**PE 18:0_20:5**

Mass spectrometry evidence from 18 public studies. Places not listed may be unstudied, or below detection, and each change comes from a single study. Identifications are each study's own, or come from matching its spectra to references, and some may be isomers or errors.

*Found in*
liver (Mus musculus)  2 studies
coelomic fluid (Azumapecten farreri)  1 study
liver (Canis lupus familiaris)  1 study
lung (Canis lupus familiaris)  1 study
lung (Canis lupus familiaris with Toxocara canis)  1 study
kidney marrow (Danio rerio)  1 study
HEK293T cells (Homo sapiens)  1 study
colorectal tumor (Homo sapiens)  1 study
blood plasma (Homo sapiens)  1 study
blood serum (Homo sapiens)  1 study
lung (Homo sapiens)  1 study
breast cancer cell lines (Homo sapiens)  1 study
skin wound (Mus musculus)  1 study
heart (Mus musculus)  1 study
kidney (Mus musculus)  1 study
liver (Sus scrofa)  1 study

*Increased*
DT-109 vs vehicle, both on NASH diet — blood plasma of male obese cynomolgus monkeys fed a NASH-inducing diet — 16x (n=5)
fatal vs asymptomatic COVID-19 — serum of adult COVID-19 patients without major comorbidities — 2.4x (n=16)
Acaca deficiency vs control, day 8 after LCMV infection — donor T follicular helper cells sorted from spleens of mouse recipients 8 days after LCMV infection — 2.3x (n=4)

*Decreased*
ischemia-reperfusion injury (45 days) vs uninjured, young mice — kidneys of male C57BL/6J mice — 2x (n=3)
ischemia-reperfusion injury (45 days) vs uninjured, aged mice — kidneys of male C57BL/6J mice — 2.1x (n=3)
high-fat diet vs normal control chow — kidneys of 8-month-old female C57BL/6J mice — 4.5x (n=3)